## Metabolites of a heat-treated, unfermented Gastrodia elata tuber homogenate (positive-mode LC-MS)

Gastrodia elata is a leafless orchid that depends on a fungal partner, and its tuber is a traditional Chinese medicine containing gastrodin, parishins and related 4-hydroxybenzyl compounds. Fresh tubers were homogenized in water, heated to 70 °C and kept sealed at 37 °C for 6 days with sterile water in place of a bacterial inoculum. The homogenate was then heated at 60 °C and extracted with methanol/acetonitrile.

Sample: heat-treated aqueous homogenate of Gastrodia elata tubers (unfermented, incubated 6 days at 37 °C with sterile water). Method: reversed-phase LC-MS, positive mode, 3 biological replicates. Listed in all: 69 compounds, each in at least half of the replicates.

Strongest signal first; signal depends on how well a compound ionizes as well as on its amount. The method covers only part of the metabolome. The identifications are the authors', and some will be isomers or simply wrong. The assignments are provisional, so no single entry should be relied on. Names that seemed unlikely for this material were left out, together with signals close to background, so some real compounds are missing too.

  Glycerophosphocholine
  Glutamic acid
  Choline
  Isoleucine
  Carnitine
  5'-Methylthioadenosine
  Asparagine
  Adenosine
  Proline
  Leucine
  Arginine
  Nicotinamide
  Pantothenic acid
  LPC 18:2
  Betaine
  Phenylalanine
  Valine
  Phytosphingosine
  LPC 18:0
  Lysine
  UDP
  DG 18:2_18:2
  Nicotinic acid
  Guanine
  4-Hydroxybenzaldehyde
  AMP
  Glycerophosphoglycerol
  Parishin C
  Histidine
  LPC 18:1
  Uracil
  Citrulline
  Tryptophan
  LPE 18:1
  Leu-Pro
  Ala-Ile
  DG 18:3_18:3
  N-Acetylalanine
  LPC 16:0
  Adenine
  Methionine
  Glycerol 2-phosphate
  LPE 16:0
  Ile-Ser
  Leu-Leu
  Ile-Phe
  LPI 16:0
  Gly-Pro
  Spermidine
  Ile-Arg
  Hypoxanthine
  4-Hydroxycinnamic acid
  Pyridoxine
  Gln-Val
  Deoxyadenosine
  Asp-Ile
  Asp-Leu
  Raffinose
  Asp-Phe
  Ornithine
  Ile-Val
  Biotin
  LPC 18:3
  Ile-Lys
  Riboflavin
  Cyclo(Phe-Pro)
  Cyclo(Pro-Tyr)
  LPE 18:3
  Gln-Phe

Glycerophosphocholine, glutamic acid and choline lead, followed by free amino acids, carnitine, 5'-methylthioadenosine and adenosine. Positive ionization favours nitrogen-containing compounds, so the Gastrodia phenolics rank lower here; parishin C and 4-hydroxybenzaldehyde are among them.